**PC 34:6**

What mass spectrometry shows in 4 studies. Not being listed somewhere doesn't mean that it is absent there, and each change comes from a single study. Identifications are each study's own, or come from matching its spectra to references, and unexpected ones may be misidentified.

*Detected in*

- shoot (Arabidopsis thaliana): 1 study
- seedling (Arabidopsis thaliana): 1 study
- young adult (Caenorhabditis elegans): 1 study
- ovary (Mytilus edulis): 1 study
- testis (Mytilus edulis): 1 study

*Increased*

- 200 mM NaCl (24 h) vs no NaCl, wild type [whole 11-day-old Arabidopsis thaliana seedlings grown on agar plates]: 1.6x (n=5)

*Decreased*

- ahp2,3,5 triple mutant vs wild type, without NaCl [whole 11-day-old Arabidopsis thaliana seedlings grown on agar plates]: 2.1x (n=5)
- arr1,10,12 triple mutant vs wild type, without NaCl [whole 11-day-old Arabidopsis thaliana seedlings grown on agar plates]: 1.7x (n=5)
- tunicamycin (100 ng/ml) vs DMSO, ire1a ire1b double mutant [shoots of 14-day-old Arabidopsis thaliana seedlings grown in vitro]: 1.7x (n=6)